== Metabolites detected by negative-mode LC-MS in human adipocytes differentiated from adipose-derived stem cells, with and without sodium arsenite ==

Mesenchymal stem cells from human subcutaneous adipose tissue were differentiated in culture into mature, lipid-storing adipocytes and then exposed for 48 hours to sodium arsenite across a range of low concentrations, or left untreated. Arsenite is an environmental toxicant that binds thiol groups and triggers oxidative stress responses. It has been linked to obesity and type 2 diabetes. Cell extracts were profiled by untargeted reverse-phase liquid chromatography and high-resolution mass spectrometry in negative ion mode, and the annotated compounds were checked by fragmentation spectra.

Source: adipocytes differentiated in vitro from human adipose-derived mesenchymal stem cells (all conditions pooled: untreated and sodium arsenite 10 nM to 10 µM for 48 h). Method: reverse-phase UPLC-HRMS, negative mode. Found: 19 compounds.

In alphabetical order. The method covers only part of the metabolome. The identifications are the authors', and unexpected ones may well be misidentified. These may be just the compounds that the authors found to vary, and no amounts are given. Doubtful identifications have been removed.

  2-Oxoglutaric acid
  Adenine
  Fructose 6-phosphate
  Glutamic acid
  Glycerol 3-phosphate
  Inosine
  Linoleic acid
  LPE 22:6
  Malic acid
  Myristic acid
  Myristoleic acid
  Oleic acid
  Palmitoleic acid
  Pantothenic acid
  PE 16:0_18:0
  PE 16:0_22:5
  PE 16:0_22:6
  S-Adenosylhomocysteine
  UDP-N-acetylglucosamine

The annotated compounds include free fatty acids typical of adipocyte lipid stores and lipogenesis, among them myristic, palmitoleic, oleic and linoleic acids. Glycerol 3-phosphate, the backbone for triglyceride synthesis, and several phosphatidylethanolamine species also appear, along with central carbon intermediates such as fructose 6-phosphate, malate and 2-oxoglutarate. The list pools untreated and arsenite-exposed cells, so it records what was detected, not what is present in every condition. All cultures derive from two donors, so replicates are repeats from two individuals.